# Fatty acids detected in serum of cold-exposed mice by GC-MS

Mice were moved to a 4 °C climate chamber after a night at 16 °C. Cold switches on non-shivering thermogenesis in brown and beige fat, which breaks down stored triglyceride and releases free fatty acids into the blood. Serum lipids were extracted with isopropanol and hexane, methylated with trimethylsilyl diazomethane, and the resulting fatty acid methyl esters were identified by gas chromatography–mass spectrometry.

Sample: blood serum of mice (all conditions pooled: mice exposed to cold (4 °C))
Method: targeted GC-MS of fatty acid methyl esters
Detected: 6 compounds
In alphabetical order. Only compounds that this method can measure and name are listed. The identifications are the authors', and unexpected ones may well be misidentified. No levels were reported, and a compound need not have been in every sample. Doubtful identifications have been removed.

Arachidonic acid
Docosahexaenoic acid
Linoleic acid
Oleic acid
Palmitic acid
Stearic acid

The names span saturated (palmitic, stearic), monounsaturated (oleic), omega-6 polyunsaturated (linoleic, arachidonic) and omega-3 polyunsaturated (docosahexaenoic) long-chain fatty acids. Because the assay was targeted at fatty acids, the list reflects the chosen panel and not the full range of serum metabolites.